Effect of C6-ceramide on sphingolipids in uninfected human AGS gastric carcinoma cells

Uninfected AGS gastric adenocarcinoma cells were treated with C6-ceramide or with DMSO vehicle. C6-ceramide is a cell-permeable short-chain ceramide analogue. Cells can convert it to glucosylceramide, or break it down and recycle the sphingoid base into long-chain ceramides. Sphingolipids were measured by reversed-phase LC-MS in positive ion mode.

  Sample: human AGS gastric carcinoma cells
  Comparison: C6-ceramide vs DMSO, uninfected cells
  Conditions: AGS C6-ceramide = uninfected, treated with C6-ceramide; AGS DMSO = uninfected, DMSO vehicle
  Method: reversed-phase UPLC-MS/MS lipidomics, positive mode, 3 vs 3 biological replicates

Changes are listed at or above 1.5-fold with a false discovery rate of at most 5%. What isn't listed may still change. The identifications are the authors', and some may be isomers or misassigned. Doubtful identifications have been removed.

Of 25 compounds tested, 13 were higher and 2 lower in “AGS C6-ceramide” than in “AGS DMSO”.

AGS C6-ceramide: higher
  HexCer 18:1;O2/16:0 | 28×, 3/3 agree
  HexCer 18:1;O2/14:0 | 18×, 3/3 agree
  Cer 18:1;O2/16:0 | 5.6×, 3/3 agree
  Hex2Cer 18:1;O2/16:0 | 5.3×, 3/3 agree
  HexCer 18:1;O2/22:0 | 5.3×, 3/3 agree
  HexCer 18:1;O2/24:1 | 5×, 3/3 agree
  HexCer 18:2;O2/16:0 | 4.9×, 3/3 agree
  Cer 18:1;O2/14:0 | 4.3×, 3/3 agree
  HexCer 18:1;O2/24:0 | 2.9×, 3/3 agree
  Hex2Cer 18:1;O2/24:1 | 2.8×, 3/3 agree
  Cer 17:1;O2/16:0 | 2.5×, 3/3 agree
  Cer 18:1;O2/18:0 | 2.1×, 3/3 agree
  Cer 18:2;O2/16:0 | 1.9×, 3/3 agree

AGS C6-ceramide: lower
  SM 40:2;2O | 2.8×, 3/3 agree
  SM 38:1;O2 | 2.3×, 3/3 agree

Hexosylceramides rise most strongly, led by the C16 and C14 species. Several long-chain ceramides also increase, while SM 40:2 and SM 38:1 fall. The added C6-ceramide itself is not among the reported species.